Fucose

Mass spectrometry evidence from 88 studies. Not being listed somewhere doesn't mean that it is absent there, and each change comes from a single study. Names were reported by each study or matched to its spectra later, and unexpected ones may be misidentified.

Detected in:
- feces (Mus musculus): 17 studies
- feces (Homo sapiens): 12 studies
- blood serum (Homo sapiens): 5 studies
- urine (Homo sapiens): 5 studies
- colon contents (Mus musculus): 3 studies
- cecal contents (Mus musculus): 3 studies
- leaf (Arabidopsis thaliana): 2 studies
- blood plasma (Homo sapiens): 2 studies
- saliva (Homo sapiens): 2 studies
- breast milk (Homo sapiens): 2 studies
- blood serum (Mus musculus): 2 studies
- leaf (Arabidopsis thaliana with Botrytis cinerea): 1 study
- milk (Bos taurus): 1 study
- milk (Bubalus bubalis): 1 study
- milk (Camelus bactrianus): 1 study
- rectal contents (Capra hircus): 1 study
- milk (Capra hircus): 1 study
- feces (Capra hircus): 1 study
- feces (Cervus elaphus): 1 study
- cultured cells (Ditylum sp.): 1 study
- cultured cells (Dunaliella sp.): 1 study
- milk (Equus asinus): 1 study
- blood plasma (Equus caballus): 1 study
- feces (Felis catus): 1 study
- cecum (Gallus gallus): 1 study
- cecal contents (Gallus gallus): 1 study
- vagina (Homo sapiens): 1 study
- colostrum (Homo sapiens): 1 study
- meconium (Homo sapiens): 1 study
- U-87 MG cells (Homo sapiens): 1 study
- U-373MG cells (Homo sapiens): 1 study
- oropharynx (Homo sapiens): 1 study
- milk (Homo sapiens): 1 study
- colorectum (Homo sapiens): 1 study
- hepatocellular carcinoma (Mus musculus): 1 study
- colon (Mus musculus): 1 study
- gut contents (Mus musculus): 1 study
- urine (Mus musculus): 1 study
- rumen contents (Ovis aries): 1 study
- milk (Ovis aries): 1 study
- blood serum (Rattus norvegicus): 1 study
- cecal content (Rattus norvegicus): 1 study
- blood plasma (Rattus norvegicus): 1 study
- urine (Rattus norvegicus): 1 study
- feces (Rattus norvegicus): 1 study
- kidney (Rattus norvegicus): 1 study
- feces (Sus scrofa): 1 study
- milk (Sus scrofa): 1 study
- cultured cells (Thalassiosira sp.): 1 study
- agricultural soil (microbial community): 1 study
- grassland soil (microbial community): 1 study
- supragingival dental plaque (microbial community with Homo sapiens): 1 study
- rhizosphere soil (microbial community with Glycine max): 1 study

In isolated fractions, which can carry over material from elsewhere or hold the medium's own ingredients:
- seedling, exudate (Arabidopsis thaliana): 1 study

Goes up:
- stool of human infants vs stool of postpartum mothers | infants vs their mothers, 3 months postpartum | 2.6x (n=41)
- feces of male C57BL/6 mice | doxorubicin (5 mg/kg weekly, 5 weeks) vs saline | 2x (n=8)
- feces of female C57BL/6 mice | Yulin Tong Bu formula vs no treatment, both in PCOS model mice | 1.6x (n=6)
- feces of female C57BL/6J mice | antibiotic treatment vs untreated | 5.9x (n=8)
- topsoil (0–10 cm) from field plots of a grassland plant-exclusion experiment | bare (plant exclusion) vs vegetated grassland | 2.1x (n=7)
- leaves of 5-6-week-old Arabidopsis thaliana plants | ino80 mutant vs wild type, 12 h after Botrytis cinerea inoculation | 1.5x (n=6)
- renal cyst fluid from nephrectomized kidneys of patients with autosomal dominant polycystic kidney disease | kidney transplant recipients vs dialysis patients | 3.2x (n=13)

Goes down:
- feces of female C57BL/6 mice | PCOS model (high-fat diet + DHEA) vs normal chow + vehicle | 1.6x (n=6)
- mature rosette leaves of 35-day-old Arabidopsis thaliana Col-0 plants grown in short days | enolase (los2) mutant vs wild type | 1.7x (n=6)